## Serum metabolites of Yorkshire pigs one hour after nanosecond pulsed electric field ablation of the liver, compared with baseline

Nanosecond pulsed electric field ablation delivers very short, high-voltage pulses through needle electrodes; these disrupt cell membranes and kill cells in the targeted region without relying on heat. It is being developed for tumours in blood-rich organs such as the liver. Healthy male Yorkshire pigs received the treatment near the major hepatic veins under isoflurane anaesthesia with neuromuscular blockade. Ear-vein serum taken one hour before and one hour after the procedure was profiled by untargeted reverse-phase LC-MS in positive ion mode.

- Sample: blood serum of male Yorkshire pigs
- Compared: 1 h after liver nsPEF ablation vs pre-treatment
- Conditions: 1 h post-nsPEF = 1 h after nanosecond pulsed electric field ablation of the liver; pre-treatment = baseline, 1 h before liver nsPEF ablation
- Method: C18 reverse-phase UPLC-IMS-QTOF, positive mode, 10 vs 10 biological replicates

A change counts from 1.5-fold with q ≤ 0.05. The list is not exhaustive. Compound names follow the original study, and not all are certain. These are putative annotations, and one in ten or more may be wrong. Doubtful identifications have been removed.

Of 124 compounds compared, 1 was higher and none lower in “1 h post-nsPEF” than in “pre-treatment”.

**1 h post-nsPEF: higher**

| compound | fold |
| --- | --- |
| Ornithine | 2.1× |

Ornithine, an intermediate of the urea cycle, rose about twofold. There was no sham-operated group, so anaesthesia, muscle paralysis and handling are part of the difference along with the ablation itself.